## Small molecules in root exudates of Zostera marina (eelgrass) microcosms inoculated with a Roseobacter strain

Eelgrass (Zostera marina) microcosms were inoculated with Sulfitobacter alexandrii SASC036, a marine bacterium of the Roseobacter clade that takes part in sulfur cycling. The solution around the roots was freeze-dried, extracted and surveyed by reversed-phase liquid chromatography–mass spectrometry in negative ion mode. The sample may hold compounds released by both the plant roots and the added bacteria.

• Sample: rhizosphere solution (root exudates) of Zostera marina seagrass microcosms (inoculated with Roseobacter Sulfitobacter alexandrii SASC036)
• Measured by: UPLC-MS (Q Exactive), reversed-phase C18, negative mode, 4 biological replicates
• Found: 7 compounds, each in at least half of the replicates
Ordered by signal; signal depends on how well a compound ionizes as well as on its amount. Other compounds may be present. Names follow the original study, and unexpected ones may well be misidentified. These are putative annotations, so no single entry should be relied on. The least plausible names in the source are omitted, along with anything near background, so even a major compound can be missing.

Azelaic acid; Glutaric acid; 4-Hydroxyphenylpyruvic acid; Nicotinamide; FA 16:1; Gallic acid; Adenine.

Azelaic and glutaric acid, both dicarboxylic acids, rank highest, followed by 4-hydroxyphenylpyruvic acid, nicotinamide, the monounsaturated fatty acid FA 16:1, gallic acid and adenine. Some of these compounds may come from the inoculated bacteria rather than the plant.